# HexCer 40:2;O2

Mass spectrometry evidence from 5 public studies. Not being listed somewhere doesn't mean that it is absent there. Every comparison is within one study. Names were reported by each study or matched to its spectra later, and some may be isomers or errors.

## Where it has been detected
colorectal tumor (Homo sapiens): 1 study
breast milk (Homo sapiens): 1 study
OVCAR-8 cells (Homo sapiens): 1 study
786-O cells (Homo sapiens): 1 study
corpus callosum (Homo sapiens): 1 study
inguinal white adipose tissue (Mus musculus): 1 study